Title: Small molecules detected in cultured Chaetoceros diatom cells by GC-MS

Chaetoceros is one of the most widespread genera of marine planktonic diatoms. Cell pellets from mid-exponential cultures were freeze-dried, extracted with methanol and analysed by gas chromatography-mass spectrometry after trimethylsilyl derivatization. The work aimed to characterise phytoplankton-derived compounds that could attract chemotactic marine prokaryotes.

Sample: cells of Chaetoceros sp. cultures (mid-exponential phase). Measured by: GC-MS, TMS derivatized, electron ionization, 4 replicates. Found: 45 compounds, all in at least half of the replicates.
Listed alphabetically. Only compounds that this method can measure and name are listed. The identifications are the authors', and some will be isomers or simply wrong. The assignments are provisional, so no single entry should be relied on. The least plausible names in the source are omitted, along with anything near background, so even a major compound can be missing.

  2-Keto-gluconic acid
  Adenosine
  Arabinose
  Arabitol
  Capric acid
  Cholesterol
  Digalactosylglycerol
  Erythronic acid
  FA 16:1
  Fructose
  Fucosterol
  Fumaric acid
  Galactitol
  Galactonic acid
  Galactose
  Galactosylglycerol
  Gluconic acid
  Gluconolactone
  Glutaric acid
  Glyceric acid
  Glycolic acid
  Heptadecanoic acid
  Heptanoic acid
  Inositol
  Linoleic acid
  Malic acid
  Mannose
  MG 16:0
  Myristic acid
  Nicotinamide
  Nicotinic acid
  Nonanoic acid
  Palmitic acid
  Pentadecanoic acid
  Phytol
  Ribonic acid
  Ribose
  Shikimic acid
  Stearic acid
  Succinic acid
  Threonic acid
  Tocopherol
  Trehalose
  Urea
  Xylitol

Sterols (fucosterol and cholesterol), tocopherol and phytol were detected, alongside several sugar alcohols such as arabitol, galactitol, xylitol and inositol. Shikimic acid, an intermediate in aromatic amino acid synthesis, was also found. Names rest on library matching and are putative.